== Androstenediol (3beta,17beta) disulfate ==

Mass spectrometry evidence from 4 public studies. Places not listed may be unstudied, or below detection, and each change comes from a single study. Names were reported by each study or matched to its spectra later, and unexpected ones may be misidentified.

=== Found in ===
- blood plasma (Homo sapiens)	2 studies
- feces (Homo sapiens)	1 study
- urine (Homo sapiens)	1 study

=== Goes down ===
- flash-frozen stool of human infants admitted to neonatal intensive care | second vs first sampling time point (about 3 weeks later) | 3.8-fold (n=16)